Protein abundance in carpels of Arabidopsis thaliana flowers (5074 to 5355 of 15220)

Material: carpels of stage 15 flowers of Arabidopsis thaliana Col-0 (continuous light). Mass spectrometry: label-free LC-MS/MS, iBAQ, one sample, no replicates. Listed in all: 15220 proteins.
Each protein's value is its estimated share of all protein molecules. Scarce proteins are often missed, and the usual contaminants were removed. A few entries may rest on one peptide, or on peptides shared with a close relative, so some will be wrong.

| Gene | Protein | Amount (ppm) |
| --- | --- | --- |
| AMSH3 | AMSH-like ubiquitin thioesterase 3 | 21 |
| STR4A | Rhodanese-like domain-containing protein 4A, chloroplastic | 21 |
| TK1B | Thymidine kinase b | 21 |
| CYCH1-1 | Cyclin-H1-1 | 21 |
| PUR3 | Phosphoribosylglycinamide formyltransferase, chloroplastic | 21 |
| MEB1 | Membrane protein of ER body 1 | 21 |
| CUTA | Protein CutA, chloroplastic | 21 |
| RPS10 | Small ribosomal subunit protein uS10m | 21 |
| NUP96 | Nuclear pore complex protein NUP96 | 21 |
| UPF3 | Regulator of nonsense transcripts UPF3 | 21 |
| At2g04900 | Transmembrane protein 256 homolog | 21 |
| VHA-a1 | V-type proton ATPase subunit a1 | 21 |
| PUX9 | Plant UBX domain-containing protein 9 | 21 |
| LIP1 | Lipoyl synthase, mitochondrial | 21 |
| At4g02400 | U3 ribonucleoprotein (Utp) family protein | 21 |
| At2g18630 | UPF0496 protein At2g18630 | 21 |
| AIPP3 | ASI1-immunoprecipitated protein 3 | 21 |
| TAF4B | Transcription initiation factor TFIID subunit 4b | 21 |
| At5g39800 | (thale cress) hypothetical protein | 21 |
| ASIL1 | Trihelix transcription factor ASIL1 | 21 |
| At5g38980 | At5g38980 | 21 |
| ILP1 | Transcriptional repressor ILP1 | 21 |
| HISN5A | Imidazoleglycerol-phosphate dehydratase 1, chloroplastic | 21 |
| ABCG12 | ABC transporter G family member 12 | 21 |
| LDL1 | Lysine-specific histone demethylase 1 homolog 1 | 21 |
| At4g32960 | BRISC and BRCA1-A complex member 1 | 21 |
| PNSB2 | Photosynthetic NDH subunit of subcomplex B 2, chloroplastic | 21 |
| At1g78915 | At1g78915 | 20 |
| At2g38840 | Putative guanylate binding protein | 20 |
| FZL | Probable transmembrane GTPase FZO-like, chloroplastic | 20 |
| At1g03140 | Pre-mRNA-splicing factor 18 | 20 |
| SIA2 | Sialyltransferase-like protein 2 | 20 |
| FUT1 | Galactoside 2-alpha-L-fucosyltransferase | 20 |
| At3g17900 | AT3g17900/MEB5_12 | 20 |
| PROT1 | Proline transporter 1 | 20 |
| At5g60945 | ECA1 gametogenesis related family protein | 20 |
| PGIP1 | Polygalacturonase inhibitor 1 | 20 |
| At5g66470 | GTPase ERA-like, chloroplastic | 20 |
| At5g28237 | Tryptophan synthase | 20 |
| CHR12 | Probable ATP-dependent DNA helicase CHR12 | 20 |
| At2g24280 | Alpha/beta-Hydrolases superfamily protein | 20 |
| SS2 | Starch synthase 2, chloroplastic/amyloplastic | 20 |
| At5g52965 | Prolamin-like domain-containing protein | 20 |
| DABB1 | Stress-response A/B barrel domain-containing protein DABB1 | 20 |
| PER53 | Peroxidase 53 | 20 |
| RH22 | DEAD-box ATP-dependent RNA helicase 22 | 20 |
| At1g75190 | Uncharacterized protein | 20 |
| At5g49930 | Uncharacterized protein At5g49930 | 20 |
| EMS1 | Leucine-rich repeat receptor protein kinase EMS1 | 20 |
| At5g58640 | (thale cress) hypothetical protein | 20 |
| CYS2 | Cysteine proteinase inhibitor 2 | 20 |
| At5g46420 | Uncharacterized protein At5g46420 | 20 |
| At5g11910 | Alpha/beta-Hydrolases superfamily protein | 20 |
| SSL4 | Protein STRICTOSIDINE SYNTHASE-LIKE 4 | 20 |
| At3g09350 | Fes1A | 20 |
| COX11 | Cytochrome c oxidase assembly protein COX11, mitochondrial | 20 |
| At1g56000 | FAD/NAD(P)-binding oxidoreductase family protein | 20 |
| CIPK8 | CBL-interacting serine/threonine-protein kinase 8 | 20 |
| MBD5 | Methyl-CpG-binding domain-containing protein 5 | 20 |
| AAA1 | Katanin p60 ATPase-containing subunit A1 | 20 |
| At1g73240 | Nucleoporin protein Ndc1-Nup protein | 20 |
| HST1 | Protein HASTY 1 | 20 |
| PAB | Protein IN CHLOROPLAST ATPASE BIOGENESIS, chloroplastic | 20 |
| At1g29380 | Carbohydrate-binding X8 domain superfamily protein | 20 |
| FIS1A | Mitochondrial fission 1 protein A | 20 |
| At3g53560 | Uncharacterized protein | 20 |
| At2g31350 | Hydroxyacylglutathione hydrolase 2, mitochondrial | 20 |
| At2g33630 | 3-beta hydroxysteroid dehydrogenase/isomerase domain-containing protein | 20 |
| TAF6 | Transcription initiation factor TFIID subunit 6 | 20 |
| TBP2 | TATA-box-binding protein 2 | 20 |
| At1g02180 | Ferredoxin-like protein | 20 |
| SEC3A | Exocyst complex component SEC3A | 20 |
| ZDP | Polynucleotide 3'-phosphatase ZDP | 20 |
| RH32 | DEAD-box ATP-dependent RNA helicase 32 | 20 |
| XRN4 | 5'-3' exoribonuclease 4 | 20 |
| SCPL48 | Serine carboxypeptidase-like 48 | 20 |
| At1g30240 | Uncharacterized protein At1g30240 | 20 |
| At5g34940 | Heparanase-like protein 3 | 20 |
| PRMT3 | Probable protein arginine N-methyltransferase 3 | 20 |
| ELP4 | Elongator complex protein 4 | 20 |
| At1g71750 | Hypoxanthine phosphoribosyltransferase | 20 |
| FPP4 | Filament-like plant protein 4 | 20 |
| FIM5 | Fimbrin-5 | 20 |
| AHL7 | AT-hook motif nuclear-localized protein 7 | 20 |
| At1g06720 | P-loop containing nucleoside triphosphate hydrolases superfamily protein | 20 |
| At1g67325 | RanBP2-type zinc finger protein At1g67325 | 20 |
| CML50 | Probable calcium-binding protein CML50 | 20 |
| At1g15470 | Serine-threonine kinase receptor-associated protein | 20 |
| At4g23500 | Pectin lyase-like superfamily protein | 20 |
| OSB4 | Protein OSB4, chloroplastic | 20 |
| At4g26965 | NADH dehydrogenase [ubiquinone] 1 alpha subcomplex subunit 12 | 20 |
| At2g05250 | Uncharacterized protein At2g05250 | 20 |
| SR | Serine racemase | 20 |
| SERK1 | Somatic embryogenesis receptor kinase 1 | 20 |
| PLSP1 | Chloroplast processing peptidase | 20 |
| MSRA5 | Peptide methionine sulfoxide reductase A5 | 20 |
| ARID5 | AT-rich interactive domain-containing protein 5 | 20 |
| THO3 | THO complex subunit 3 | 20 |
| At1g17200 | CASP-like protein 2A1 | 20 |
| FKBP20-1 | Peptidyl-prolyl cis-trans isomerase FKBP20-1 | 20 |
| TGH | G patch domain-containing protein TGH | 20 |
| VPS18 | Vacuolar sorting protein 18 | 20 |
| IYO | Transcriptional elongation regulator MINIYO | 20 |
| At5g57170 | L-dopachrome isomerase | 20 |
| At1g24570 | Transmembrane protein, putative (DUF707) | 20 |
| PLP3 | Patatin-like protein 3 | 20 |
| At5g63410 | Protein kinase domain-containing protein | 20 |
| At3g51270 | Serine/threonine-protein kinase RIO2 | 20 |
| AAE5 | Probable acyl-activating enzyme 5, peroxisomal | 20 |
| At2g03430 | Putative ankyrin | 20 |
| CS26 | S-sulfo-L-cysteine synthase (O-acetyl-L-serine-dependent), chloroplastic | 20 |
| PSA2 | Protein PHOTOSYSTEM I ASSEMBLY 2, chloroplastic | 20 |
| GC1 | Epimerase family protein SDR39U1 homolog, chloroplastic | 20 |
| At1g18180 | 3-oxo-5-alpha-steroid 4-dehydrogenase (DUF1295) | 20 |
| At4g27020 | AT4g27020/F10M23_360 | 20 |
| CAMTA3 | Calmodulin-binding transcription activator 3 | 20 |
| At2g43945 | Cysteine sulfinate desulfinase/cysteine desulfurase and related enzymes | 20 |
| At1g42440 | At1g42440/F7F22_7 | 20 |
| At4g15930 | Dynein light chain | 20 |
| PAT08 | Protein S-acyltransferase 8 | 20 |
| PROPEP1 | Precursor of elicitor peptide 1 | 20 |
| At3g51130 | PHAF1 protein At3g51130 | 20 |
| NUDT16 | Nudix hydrolase 16, mitochondrial | 20 |
| OSCA1 | Hyperosmolality-gated Ca2+ permeable channel 1.1 | 20 |
| ILL2 | IAA-amino acid hydrolase ILR1-like 2 | 20 |
| CSLG2 | Cellulose synthase-like protein G2 | 20 |
| At5g14680 | Adenine nucleotide alpha hydrolases-like superfamily protein | 20 |
| At4g37660 | AT4g37660/F19F18_150 | 20 |
| At5g46030 | Transcription elongation factor 1 homolog | 20 |
| AUG4 | AUGMIN subunit 4 | 20 |
| TRM10 |  | 20 |
| ARS1 | Protein ABA AND ROS SENSITIVE 1 | 20 |
| At3g02420 | AT3g02420/F16B3_5 | 20 |
| CDKD-2 | Cyclin-dependent kinase D-2 | 20 |
| GCL1 | LanC-like protein GCL1 | 20 |
| PFP-BETA2 | Pyrophosphate--fructose 6-phosphate 1-phosphotransferase subunit beta 2 | 20 |
| GAUT10 | Probable galacturonosyltransferase 10 | 20 |
| RGTB1 | Geranylgeranyl transferase type-2 subunit beta 1 | 20 |
| MSRB1 | Peptide methionine sulfoxide reductase B1, chloroplastic | 20 |
| LCB2a | Long chain base biosynthesis protein 2a | 20 |
| At1g30910 | MOSC domain-containing protein | 20 |
| At2g04940 | Phospholipid scramblase | 20 |
| RDM4 | RNA-directed DNA methylation 4 | 19 |
| MIP3 | Sec1 family domain-containing protein MIP3 | 19 |
| KIN14B | Kinesin-like protein KIN-14B | 19 |
| LUT2 | Lycopene epsilon cyclase, chloroplastic | 19 |
| SHH2 | Protein SAWADEE HOMEODOMAIN HOMOLOG 2 | 19 |
| At4g30600 | AT4g30600/F17I23_60 | 19 |
| At1g25375 | Metallo-hydrolase/oxidoreductase superfamily protein | 19 |
| FPA | Flowering time control protein FPA | 19 |
| At2g28430 | At2g28430/T1B3.5 | 19 |
| CYP28 | Peptidyl-prolyl cis-trans isomerase CYP28, chloroplastic | 19 |
| PME34 | Probable pectinesterase/pectinesterase inhibitor 34 | 19 |
| At4g33180 | Alpha/beta-Hydrolases superfamily protein | 19 |
| RABD2A | Ras-related protein RABD2a | 19 |
| At1g04780 | (thale cress) hypothetical protein | 19 |
| At4g27900 | CCT motif family protein | 19 |
| CXIP4 | CAX-interacting protein 4 | 19 |
| At2g39270 | Probable adenylate kinase 6, chloroplastic | 19 |
| SYCO | Cysteine--tRNA ligase, chloroplastic/mitochondrial | 19 |
| CML24 | Calcium-binding protein CML24 | 19 |
| IPP2 | Isopentenyl-diphosphate Delta-isomerase II, chloroplastic | 19 |
| At1g77480 | Aspartic proteinase Asp1 | 19 |
| AUG5 | AUGMIN subunit 5 | 19 |
| LSM3A | Sm-like protein LSM3A | 19 |
| RSA1 | Protein SHORT ROOT IN SALT MEDIUM 1 | 19 |
| AT5G47350 |  | 19 |
| FKFBP | 6-phosphofructo-2-kinase/fructose-2,6-bisphosphatase | 19 |
| AT1G70200 |  | 19 |
| At5g15870 | glucan endo-1,3-beta-D-glucosidase | 19 |
| FPG1 | Formamidopyrimidine-DNA glycosylase | 19 |
| At1g20760 | Uncharacterized protein At1g20760 | 19 |
| At1g71070 | At1g71070/F23N20_6 | 19 |
| PGR5 | Protein PROTON GRADIENT REGULATION 5, chloroplastic | 19 |
| MORF6 | Multiple organellar RNA editing factor 6, mitochondrial | 19 |
| FCLY | Farnesylcysteine lyase | 19 |
| SRF6 | Protein STRUBBELIG-RECEPTOR FAMILY 6 | 19 |
| GSTT3 | Glutathione S-transferase T3 | 19 |
| At2g47060 | Probable receptor-like protein kinase At2g47060 | 19 |
| MBD6 | Methyl-CpG-binding domain-containing protein 6 | 19 |
| At5g25070 | Neurofilament light protein | 19 |
| EIF3B-2 |  | 19 |
| At2g43780 | At2g43780/F18O19.11 | 19 |
| PPCS1 | Phosphopantothenate--cysteine ligase 1 | 19 |
| At1g15810 | Small ribosomal subunit protein uS15c | 19 |
| At1g70190 | F20P5.9 protein | 19 |
| NFYA7 | Nuclear transcription factor Y subunit A-7 | 19 |
| CALS2 | Callose synthase 2 | 19 |
| At1g48170 | Proteasome assembly chaperone | 19 |
| CYP84A1 | Cytochrome P450 84A1 | 19 |
| At1g15860 | Defective in cullin neddylation protein | 19 |
| DAD1 | Dolichyl-diphosphooligosaccharide--protein glycosyltransferase subunit DAD1 | 19 |
| RH39 | DEAD-box ATP-dependent RNA helicase 39 | 19 |
| OTU1 | OVARIAN TUMOR DOMAIN-containing deubiquitinating enzyme 1 | 19 |
| YCF37 |  | 19 |
| SUC2 | Sucrose transport protein SUC2 | 19 |
| GLP10 | Germin-like protein subfamily 2 member 4 | 19 |
| At2g45330 | 2'-phosphotransferase | 19 |
| UEV1A | Ubiquitin-conjugating enzyme E2 variant 1A | 19 |
| At1g23170 | Uncharacterized protein | 19 |
| At5g12190 | Splicing factor 3B subunit 6-like protein | 19 |
| At4g21570 | Organic solute transporter ostalpha protein (DUF300) | 19 |
| MED20A | Mediator of RNA polymerase II transcription subunit 20a | 19 |
| At2g44210 | At2g44210/F4I1.2 | 19 |
| GRV2 | DnaJ homolog subfamily C GRV2 | 19 |
| ASHR2 | Histone-lysine N-methyltransferase ASHR2 | 19 |
| ycf3 | Photosystem I assembly protein Ycf3 | 19 |
| At4g01037 | Protein WHAT'S THIS FACTOR 1 homolog, chloroplastic | 19 |
| At1g48950 | Uncharacterized protein | 19 |
| VCC | Protein VASCULATURE COMPLEXITY AND CONNECTIVITY | 19 |
| CAR10 | Protein C2-DOMAIN ABA-RELATED 10 | 19 |
| AT4G17140 |  | 19 |
| At1g71780 | WD repeat protein | 19 |
| At1g23130 | At1g23130/T26J12_10 | 19 |
| GLO3 | Peroxisomal (S)-2-hydroxyacid oxidase GLO3 | 19 |
| ARP9 | Actin-related protein 9 | 19 |
| At1g18610 | Galactose oxidase/kelch repeat superfamily protein | 19 |
| HSL1 | Receptor-like protein kinase HSL1 | 19 |
| STP9 | Sugar transport protein 9 | 19 |
| C/VIF1 | Cell wall / vacuolar inhibitor of fructosidase 1 | 19 |
| SMC4 | Structural maintenance of chromosomes protein 4 | 19 |
| At1g18660 | (thale cress) hypothetical protein | 19 |
| AHL6 | AT-hook motif nuclear-localized protein 6 | 19 |
| At1g09794 | Cx9C motif-containing protein 4 | 19 |
| NAT3 | Nucleobase-ascorbate transporter 3 | 19 |
| HISN5B | Imidazoleglycerol-phosphate dehydratase 2, chloroplastic | 19 |
| SCPL7 | Serine carboxypeptidase-like 7 | 19 |
| AT1G25570 |  | 19 |
| NAR1 | Protein NAR1 | 19 |
| AT5G17340 |  | 19 |
| Y3IP1 | Ycf3-interacting protein 1, chloroplastic | 19 |
| At5g10050 | 3-oxoacyl-[acyl-carrier-protein] reductase | 19 |
| LCV2 | Protein LIKE COV 2 | 19 |
| FTSH8 | ATP-dependent zinc metalloprotease FTSH 8, chloroplastic | 19 |
| At2g10950 | BSD domain-containing protein | 19 |
| VHA-G2 | V-type proton ATPase subunit G2 | 19 |
| At5g11500 | NFACT RNA-binding domain-containing protein | 19 |
| At5g12320 | (thale cress) hypothetical protein | 19 |
| TOC120 | Translocase of chloroplast 120, chloroplastic | 19 |
| rpl33 | Large ribosomal subunit protein bL33c | 19 |
| GSTU16 | Glutathione S-transferase U16 | 19 |
| At2g45260 | Myosin-4 protein (DUF641) | 19 |
| At4g21010 | Transcription initiation factor IIE subunit beta | 19 |
| At2g15320 | Leucine-rich repeat (LRR) family protein | 19 |
| GET1 | Protein GET1 | 19 |
| ABCD1 | ABC transporter D family member 1 | 19 |
| AT5G02710 |  | 19 |
| At1g10490 | RNA cytidine acetyltransferase 1 | 19 |
| RAF24 | RAF-like serine/threonine-protein kinase 24 | 19 |
| SPPA | Serine protease SPPA, chloroplastic | 19 |
| At4g24270 | RRM domain-containing protein | 19 |
| At2g19340 | Uncharacterized protein At2g19340 | 19 |
| PAP12 | Fe(3+)-Zn(2+) purple acid phosphatase 12 | 19 |
| DIM1A | Ribosomal RNA small subunit methyltransferase | 19 |
| NCER2 | Neutral ceramidase 2 | 19 |
| At3g45310 | Thiol protease aleurain-like | 19 |
| AT4G30720 |  | 19 |
| PDF1A | Peptide deformylase 1A, chloroplastic/mitochondrial | 19 |
| At5g19240 | Uncharacterized GPI-anchored protein At5g19240 | 19 |
| THIM | Hydroxyethylthiazole kinase | 19 |
| AIG2LC | AIG2-like protein C | 19 |
| At3g13410 | 2-C-methyl-D-erythritol 4-phosphate cytidylyltransferase | 19 |
| At1g55265 | Uncharacterized protein | 19 |
| PUX11 | Plant UBX domain-containing protein 11 | 19 |
| SCRL25 | Putative defensin-like protein 231 | 19 |
| IMPL1 | Phosphatase IMPL1, chloroplastic | 19 |
| CYP71B6 | Cytochrome P450 71B6 | 19 |
| PLIM2A | LIM domain-containing protein PLIM2a | 19 |
| LHT1 | Lysine histidine transporter 1 | 19 |
| At4g11860 | Uncharacterized protein AT4g11860 | 19 |
| CIP1 | COP1-interactive protein 1 | 19 |
| At4g26910 | Dihydrolipoyllysine-residue succinyltransferase component of 2-oxoglutarate dehydrogenase complex 2, mitochondrial | 19 |
| NUP133 | Nuclear pore complex protein NUP133 | 19 |
| TTL | Uric acid degradation bifunctional protein TTL | 19 |
| FTIP3 | FT-interacting protein 3 | 19 |
| At2g15310 | Probable ADP-ribosylation factor At2g15310 | 19 |
| HCS1 | Biotin--protein ligase 1, chloroplastic | 19 |
| AT5G43020 |  | 19 |
| At3g56820 | AT3g56820/T8M16_150 | 19 |
| XDH1 | Xanthine dehydrogenase 1 | 19 |
| At5g14210 | Protein kinase domain-containing protein | 19 |
| GSTU7 | Glutathione S-transferase U7 | 19 |